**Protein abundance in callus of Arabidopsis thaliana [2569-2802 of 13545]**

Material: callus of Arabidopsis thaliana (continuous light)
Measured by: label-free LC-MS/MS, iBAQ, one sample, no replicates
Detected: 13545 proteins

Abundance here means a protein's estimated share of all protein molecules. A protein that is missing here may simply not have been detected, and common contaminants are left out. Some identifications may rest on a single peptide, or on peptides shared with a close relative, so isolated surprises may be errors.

| gene | accession | name | abundance (ppm) |
| --- | --- | --- | --- |
| RPN9A | Q8RWF0 | 26S proteasome non-ATPase regulatory subunit 13 homolog A | 58 |
| PAE12 | Q9SFF6 | Pectin acetylesterase 12 | 58 |
| CLMP1 | O48802 | Protein CLMP1 | 58 |
| AHL17 | Q9LTA2 | AT-hook motif nuclear-localized protein 17 | 58 |
| At1g27530 | Q9SXC8 | Ubiquitin-fold modifier-conjugating enzyme 1 | 58 |
| VLN2 | O81644 | Villin-2 | 58 |
| UPL3 | Q6WWW4 | E3 ubiquitin-protein ligase UPL3 | 58 |
| RH35 | Q9LU46 | DEAD-box ATP-dependent RNA helicase 35 | 58 |
| BGAL4 | Q9SCV8 | Beta-galactosidase 4 | 58 |
| UCH2 | O04482 | Ubiquitin carboxyl-terminal hydrolase 2 | 58 |
| ESP1 | AT1G73840 |  | 58 |
| At1g50920 | Q9C6I8 | Nucleolar GTP-binding protein 1 | 58 |
| At2g28430 | AT2G28430 | At2g28430/T1B3.5 | 58 |
| BCA5 | Q94CE3 | Beta carbonic anhydrase 5, chloroplastic | 58 |
| RPS26C | Q9LYK9 | Small ribosomal subunit protein eS26x | 58 |
| PEX11C | Q9LQ73 | Peroxisomal membrane protein 11C | 58 |
| At3g51050 | AT3G51050 | FG-GAP repeat-containing protein | 58 |
| At4g16563 | Q940R4 | Probable aspartyl protease At4g16563 | 57 |
| At2g20280 | Q9SK74 | Zinc finger CCCH domain-containing protein 21 | 57 |
| At3g07640 | AT3G07640 | (thale cress) hypothetical protein | 57 |
| ILL2 | P54970 | IAA-amino acid hydrolase ILR1-like 2 | 57 |
| At1g56000 | AT1G56000 | FAD/NAD(P)-binding oxidoreductase family protein | 57 |
| LTPG12 | Q9ZVC7 | Non-specific lipid transfer protein GPI-anchored 12 | 57 |
| FAHD1 | Q93ZE5 | Oxaloacetate tautomerase FAHD1, mitochondrial | 57 |
| RRP41 | Q9SP08 | Exosome complex component RRP41 homolog | 57 |
| RAD23B | Q84L33 | Ubiquitin receptor RAD23b | 57 |
| OTU2 | Q9LPT6 | OVARIAN TUMOR DOMAIN-containing deubiquitinating enzyme 2 | 57 |
| FIP37 | Q9ZSZ8 | FKBP12-interacting protein of 37 kDa | 57 |
| AT5G64420 | AT5G64420 |  | 57 |
| PDR2 | Q9LT02 | Probable manganese-transporting ATPase PDR2 | 57 |
| FTSZ2-1 | O82533 | Cell division protein FtsZ homolog 2-1, chloroplastic | 57 |
| PUB1 | Q9LF41 | Probable ubiquitin conjugation factor E4 | 57 |
| At1g48200 | AT1G48200 | At1g48200 | 57 |
| ISPG | F4K0E8 | 4-hydroxy-3-methylbut-2-en-1-yl diphosphate synthase (ferredoxin), chloroplastic | 57 |
| At4g25730 | AT4G25730 | Putative rRNA methyltransferase | 57 |
| AT5G08450 | AT5G08450 |  | 57 |
| At3g02900 | AT3G02900 | Low-density receptor-like protein | 57 |
| At3g17350 | AT3G17350 | non-specific serine/threonine protein kinase | 57 |
| PDX11 | O80448 | Pyridoxal 5'-phosphate synthase subunit PDX1.1 | 57 |
| RFC5 | Q9CAQ8 | Replication factor C subunit 5 | 57 |
| GLB1 | Q9ZST4 | Nitrogen regulatory protein P-II homolog | 57 |
| LOX6 | Q9CAG3 | Lipoxygenase 6, chloroplastic | 57 |
| NRPA2 | F4I366 | DNA-directed RNA polymerase I subunit 2 | 57 |
| ATG3 | Q0WWQ1 | Autophagy-related protein 3 | 57 |
| At3g47590 | AT3G47590 | Alpha/beta-Hydrolases superfamily protein | 56 |
| PME17 | O22149 | Probable pectinesterase/pectinesterase inhibitor 17 | 56 |
| At4g34412 | AT4G34412 | At4g34412 | 56 |
| At1g69250 | AT1G69250 | Uncharacterized protein | 56 |
| CSN8 | P43255 | COP9 signalosome complex subunit 8 | 56 |
| RPS7 | P92557 | Small ribosomal subunit protein uS7m | 56 |
| At5g53070 | AT5G53070 | Large ribosomal subunit protein bL9c | 56 |
| At5g16590 | Q9FMD7 | Probable inactive receptor kinase At5g16590 | 56 |
| BSK5 | Q9FIL1 | Serine/threonine-protein kinase BSK5 | 56 |
| PLP2 | O48723 | Patatin-like protein 2 | 56 |
| GRP23 | Q9SY69 | Pentatricopeptide repeat-containing protein At1g10270 | 56 |
| RPL7D | Q9LHP1 | Large ribosomal subunit protein uL30w | 56 |
| AAE13 | Q8H151 | Malonate--CoA ligase | 56 |
| HIPL2 | Q94F08 | HIPL2 protein | 56 |
| QUA3 | Q93W95 | Probable pectin methyltransferase QUA3 | 56 |
| COV1 | F4IUE7 | Protein CONTINUOUS VASCULAR RING 1 | 56 |
| ARAC10 | O82481 | Rac-like GTP-binding protein ARAC10 | 56 |
| CDC5 | P92948 | Cell division cycle 5-like protein | 56 |
| CDKC-2 | Q8W4P1 | Cyclin-dependent kinase C-2 | 56 |
| AAO2 | Q7G192 | Indole-3-acetaldehyde oxidase | 55 |
| RH5 | Q9C551 | DEAD-box ATP-dependent RNA helicase 5 | 55 |
| At3g17770 | AT3G17770 | At3g17770 | 55 |
| PGDH2 | O04130 | D-3-phosphoglycerate dehydrogenase 2, chloroplastic | 55 |
| PCMP-H66 | Q9ZQE5 | Pentatricopeptide repeat-containing protein At2g15690, mitochondrial | 55 |
| At3g47000 | AT3G47000 | Glycosyl hydrolase family protein | 55 |
| AP17 | Q84WL9 | AP-2 complex subunit sigma | 55 |
| BCCP2 | Q9LLC1 | Biotin carboxyl carrier protein of acetyl-CoA carboxylase 2, chloroplastic | 55 |
| At5g13210 | AT5G13210 | AT5g13210/T31B5_30 | 55 |
| FAP1 | Q9M1X2 | Fatty-acid-binding protein 1 | 55 |
| WDR12 | Q9LF27 | Ribosome biogenesis protein WDR12 homolog | 55 |
| CLSC5 | Q8RWB7 | Probable methyltransferase At1g29790 | 55 |
| AHL7 | Q4V3E0 | AT-hook motif nuclear-localized protein 7 | 55 |
| At2g07360 | AT2G07360 | Uncharacterized protein At2g07360 | 55 |
| JAL36 | Q9LIF8 | Jacalin-related lectin 36 | 55 |
| IMPA3 | O04294 | Importin subunit alpha-3 | 55 |
| TUBB5 | P29513 | Tubulin beta-5 chain | 55 |
| RRP4 | Q9ZVT7 | Exosome complex component RRP4 homolog | 55 |
| CUL4 | Q8LGH4 | Cullin-4 | 55 |
| S-ACP-DES6 | Q84VY3 | Stearoyl-[acyl-carrier-protein] 9-desaturase 6, chloroplastic | 55 |
| DRP3A | Q8S944 | Dynamin-related protein 3A | 55 |
| CWINV3 | Q67XZ3 | Beta-fructofuranosidase, insoluble isoenzyme CWINV3 | 55 |
| P58IPK | Q9LYW9 | DnaJ protein P58IPK homolog | 55 |
| GLCAK1 | Q93ZC9 | Glucuronokinase 1 | 55 |
| TFIIS | Q9ZVH8 | Transcription elongation factor TFIIS | 55 |
| PP2AA3 | Q38951 | Serine/threonine-protein phosphatase 2A 65 kDa regulatory subunit A gamma isoform | 55 |
| At4g38890 | Q9T0J6 | tRNA-dihydrouridine(47) synthase [NAD(P)(+)]-like | 55 |
| At1g28580 | Q9FXJ2 | GDSL esterase/lipase At1g28580 | 55 |
| IMK2 | Q9SCT4 | Probably inactive leucine-rich repeat receptor-like protein kinase IMK2 | 55 |
| UREG | O64700 | Urease accessory protein G | 55 |
| At5g57120 | AT5G57120 | Srp40 C-terminal domain-containing protein | 55 |
| ACLB-1 | Q9C522 | ATP-citrate synthase beta chain protein 1 | 54 |
| UPP | Q9M336 | Uracil phosphoribosyltransferase, chloroplastic | 54 |
| At5g19140 | AT5G19140 | (thale cress) hypothetical protein | 54 |
| JAL32 | O04312 | Jacalin-related lectin 32 | 54 |
| SARD4 | Q9FLY0 | Protein SAR DEFICIENT 4 | 54 |
| RSZ22A | Q9SJA6 | Serine/arginine-rich splicing factor RSZ22A | 54 |
| DIT2-1 | Q9FMF7 | Dicarboxylate transporter 2.1, chloroplastic | 54 |
| At2g20550 | AT2G20550 | AT2G20550 protein | 54 |
| SCI1 | Q8GWY0 | Style cell-cycle inhibitor 1 | 54 |
| CJD1 | Q93WG3 | Protein CHLOROPLAST J-LIKE DOMAIN 1, chloroplastic | 54 |
| PUR3 | P52422 | Phosphoribosylglycinamide formyltransferase, chloroplastic | 54 |
| GAPCP2 | Q5E924 | Glyceraldehyde-3-phosphate dehydrogenase GAPCP2, chloroplastic | 54 |
| At1g29670 | Q9C7N4 | GDSL esterase/lipase At1g29670 | 54 |
| GSTU27 | Q9LZG7 | Glutathione S-transferase U27 | 54 |
| At1g29020 | AT1G29020 | Calcium-binding EF-hand family protein | 54 |
| VAMP727 | Q9M376 | Vesicle-associated membrane protein 727 | 54 |
| At3g11780 | AT3G11780 | MD-2-related lipid recognition domain-containing protein / ML domain-containing protein | 54 |
| At4g22285 | AT4G22285 | Ubiquitin C-terminal hydrolases superfamily protein | 54 |
| FOLD1 | A2RVV7 | Bifunctional protein FolD 1, mitochondrial | 54 |
| RPE | Q9SAU2 | Ribulose-5-phosphate-3-epimerase, chloroplastic | 54 |
| INVB | Q9SW48 | Probable alkaline/neutral invertase B | 54 |
| GAMMACAL2 | Q9SMN1 | Gamma carbonic anhydrase-like 2, mitochondrial | 54 |
| OEP80 | Q9C5J8 | Outer envelope protein 80, chloroplastic | 54 |
| At4g28400 | Q93YW5 | Probable protein phosphatase 2C 58 | 54 |
| GCS2 | Q84M89 | Alpha-glucosidase 2 | 54 |
| PDIL5-1 | Q8GYD1 | Protein disulfide-isomerase 5-1 | 53 |
| RABA2C | Q96283 | Ras-related protein RABA2c | 53 |
| At3g26560 | Q38953 | Probable pre-mRNA-splicing factor ATP-dependent RNA helicase DEAH5 | 53 |
| At2g18900 | AT2G18900 | Uncharacterized protein At2g18900 | 53 |
| APUM2 | Q9ZW06 | Pumilio homolog 2 | 53 |
| RFC2 | Q9CAM7 | Replication factor C subunit 2 | 53 |
| LCD | Q9M1R1 | L-cysteine desulfhydrase | 53 |
| BCAT5 | Q9FYA6 | Branched-chain-amino-acid aminotransferase 5, chloroplastic | 53 |
| BSK7 | F4I3M3 | Serine/threonine-protein kinase BSK7 | 53 |
| At1g29470 | Q6NPR7 | Probable methyltransferase PMT24 | 53 |
| At4g21105 | AT4G21105 | Cytochrome-c oxidase/ electron carrier | 53 |
| VIK | Q9XI87 | Serine/threonine-protein kinase VIK | 53 |
| At3g27930 | AT3G27930 | Beta-galactosidase | 53 |
| At1g48750 | AT1G48750 | (thale cress) hypothetical protein | 53 |
| CARK1 | Q9LUT0 | Receptor-like cytoplasmic kinase 1 | 53 |
| AL3 | Q9M2B4 | PHD finger protein ALFIN-LIKE 3 | 53 |
| SPP1 | Q9C8J4 | Probable sucrose-phosphatase 1 | 53 |
| SPS2 | Q9FY54 | Probable sucrose-phosphate synthase 2 | 53 |
| TDX | Q8VWG7 | TPR repeat-containing thioredoxin TDX | 53 |
| VIP1 | Q9MA75 | Transcription factor VIP1 | 53 |
| PABN2 | Q9FJN9 | Polyadenylate-binding protein 2 | 53 |
| RDM16 | Q9C7E7 | Protein RDM16 | 53 |
| At5g07030 | AT5G07030 | Peptidase A1 domain-containing protein | 53 |
| At4g33640 | Q8LBN7 | Costars family protein At4g33640 | 53 |
| MCM6 | F4KAB8 | DNA replication licensing factor MCM6 | 53 |
| PFK6 | Q9M076 | ATP-dependent 6-phosphofructokinase 6 | 53 |
| SINE1 | Q5XVI1 | Protein SINE1 | 53 |
| At1g69460 | Q8VY92 | Transmembrane emp24 domain-containing protein p24delta10 | 53 |
| At3g04780 | Q9SQZ9 | PITH domain-containing protein At3g04780 | 53 |
| HPAT1 | Q8W4E6 | Hydroxyproline O-arabinosyltransferase 1 | 53 |
| AT3G50590 | AT3G50590 |  | 53 |
| AT3G52500 | AT3G52500 |  | 53 |
| BEN1 | O22133 | Protein BRI1-5 ENHANCED 1 | 53 |
| SWA1 | O82266 | Protein SLOW WALKER 1 | 53 |
| PUMY | Q84K35 | Pseudouridine-5'-phosphate glycosidase | 53 |
| PHYB | P14713 | Phytochrome B | 53 |
| At5g19370 | Q93WI0 | Rhodanese-like/PpiC domain-containing protein 12, chloroplastic | 53 |
| PRA1B4 | O80915 | PRA1 family protein B4 | 53 |
| CBP60B | Q9FKL6 | Calmodulin-binding protein 60 B | 53 |
| MDAR3 | Q9SR59 | Monodehydroascorbate reductase 3 | 53 |
| At4g12590 | AT4G12590 | ER membrane protein complex subunit 3 | 53 |
| At3g54440 | AT3G54440 | beta-galactosidase | 53 |
| CLPS3 | Q9SR06 | Protein CLP1 homolog | 52 |
| At1g22800 | O80543 | Putative methyltransferase At1g22800, mitochondrial | 52 |
| AT5G35430 | AT5G35430 |  | 52 |
| At1g08940 | O04035 | Phosphoglycerate mutase-like protein AT74H | 52 |
| P4H3 | Q9LN20 | Probable prolyl 4-hydroxylase 3 | 52 |
| sks15 | AT4G37160 |  | 52 |
| SNX2A | Q8L5Z7 | Sorting nexin 2A | 52 |
| LIS | O22212 | U4/U6 small nuclear ribonucleoprotein PRP4-like protein | 52 |
| OXA1L | Q9SKD3 | Mitochondrial inner membrane protein OXA1-like | 52 |
| At3g27220 | Q9LK31 | Kelch repeat-containing protein At3g27220 | 52 |
| At1g21080 | AT1G21080 | At1g21080/T22I11_9 | 52 |
| KAI2 | Q9SZU7 | Probable esterase KAI2 | 52 |
| CSN2 | Q8W207 | COP9 signalosome complex subunit 2 | 52 |
| NIT4 | P46011 | Bifunctional nitrilase/nitrile hydratase NIT4 | 52 |
| RCCR | Q8LDU4 | Red chlorophyll catabolite reductase, chloroplastic | 52 |
| TRM112B | Q9C9R3 | Multifunctional methyltransferase subunit TRM112 homolog B | 52 |
| At3g15180 | AT3G15180 | ARM repeat superfamily protein | 52 |
| UBC27 | Q9FI61 | Ubiquitin-conjugating enzyme E2 27 | 52 |
| At1g21065 | AT1G21065 | Uncharacterized protein At1g21065 | 52 |
| CLPR3 | Q8L770 | ATP-dependent Clp protease proteolytic subunit-related protein 3, chloroplastic | 52 |
| AT3G57000 | AT3G57000 |  | 51 |
| AARE | Q84LM4 | Acylamino-acid-releasing enzyme | 51 |
| SEC8 | Q93YU5 | Exocyst complex component SEC8 | 51 |
| At5g14540 | AT5G14540 | AT5G14540 protein | 51 |
| At2g31725 | AT2G31725 | (thale cress) hypothetical protein | 51 |
| FHIT | F4KEV7 | Bifunctional bis(5'-adenosyl)-triphosphatase/adenylylsulfatase FHIT | 51 |
| MHK | P43294 | Serine/threonine-protein kinase MHK | 51 |
| PBC2 | O81153 | Proteasome subunit beta type-3-B | 51 |
| HISN6A | AT5G10330 |  | 51 |
| UGT85A1 | Q9SK82 | UDP-glycosyltransferase 85A1 | 51 |
| RGLG4 | Q9SAL0 | E3 ubiquitin-protein ligase RGLG4 | 51 |
| At3g22220 | AT3G22220 | HAT transposon superfamily | 51 |
| RPS4D | Q8VYK6 | Small ribosomal subunit protein eS4x | 51 |
| At5g03660 | AT5G03660 | Uncharacterized protein | 51 |
| Mge1 | Q9FLP3 | GrpE protein homolog 1, mitochondrial | 51 |
| ARA1 | O23461 | L-arabinokinase | 51 |
| XTH22 | Q38857 | Xyloglucan endotransglucosylase/hydrolase protein 22 | 51 |
| PRS3 | Q93Z66 | Ribose-phosphate pyrophosphokinase 3, chloroplastic | 51 |
| TIM17-3 | Q9LYG1 | Mitochondrial import inner membrane translocase subunit TIM17-3 | 51 |
| NUP43 | Q24JJ9 | Nuclear pore complex protein NUP43 | 51 |
| PTI12 | O49339 | PTI1-like tyrosine-protein kinase 2 | 51 |
| At5g67130 | Q93XX5 | PI-PLC X domain-containing protein At5g67130 | 51 |
| S-ACP-DES5 | Q9M879 | Stearoyl-[acyl-carrier-protein] 9-desaturase 5, chloroplastic | 51 |
| SAR1B | Q01474 | Small COPII coat GTPase SAR1B | 51 |
| BUB3.1 | Q9LJN8 | Mitotic checkpoint protein BUB3.1 | 51 |
| TIK | Q0WSX8 | TIR domain-containing protein | 51 |
| At5g28040 | F4K5T4 | Probable transcription factor At5g28040 | 51 |
| VHA-G2 | O82629 | V-type proton ATPase subunit G2 | 51 |
| HSP70-15 | F4HQD4 | Heat shock 70 kDa protein 15 | 51 |
| MBF1B | Q9LXT3 | Multiprotein-bridging factor 1b | 51 |
| TAF15B | Q94KD0 | Transcription initiation factor TFIID subunit 15b | 51 |
| BETAA-AD | Q9LDK9 | Beta-adaptin-like protein A | 51 |
| CXE12 | Q9SMN0 | Probable carboxylesterase 12 | 51 |
| AT2G43150 | AT2G43150 |  | 51 |
| At1g07210 | AT1G07210 | Small ribosomal subunit protein bS18c | 51 |
| TOPP3 | P48483 | Serine/threonine-protein phosphatase PP1 isozyme 3 | 51 |
| NFD5 | Q8LEZ4 | Small ribosomal subunit protein mS77 (rPPR2) | 51 |
| PLDGAMMA1 | Q9T053 | Phospholipase D gamma 1 | 50 |
| At3g07460 | AT3G07460 | Transmembrane protein | 50 |
| SRK2A | P43291 | Serine/threonine-protein kinase SRK2A | 50 |
| HAG3 | Q93ZR1 | Elongator complex protein 3 | 50 |
| SYT5 | Q8L706 | Synaptotagmin-5 | 50 |
| PAP2 | O49629 | Probable plastid-lipid-associated protein 2, chloroplastic | 50 |
| RRP44A | Q9SHL7 | Exosome complex exonuclease RRP44 homolog A | 50 |
| TTL | Q9LVM5 | Uric acid degradation bifunctional protein TTL | 50 |
| SRK2G | P43292 | Serine/threonine-protein kinase SRK2G | 50 |
| At2g15780 | AT2G15780 | At2g15780/F19G14.22 | 50 |
| AP4M | Q9SB50 | AP-4 complex subunit mu | 50 |
| At5g47570 | Q9FGK0 | NADH dehydrogenase [ubiquinone] 1 beta subcomplex subunit 8, mitochondrial | 50 |
| PMK | Q9C6T1 | Phosphomevalonate kinase, peroxisomal | 50 |
| At1g71750 | AT1G71750 | Hypoxanthine phosphoribosyltransferase | 50 |
| RH37 | Q84W89 | DEAD-box ATP-dependent RNA helicase 37 | 50 |
| At1g30470 | AT1G30470 | SIT4 phosphatase-associated family protein | 50 |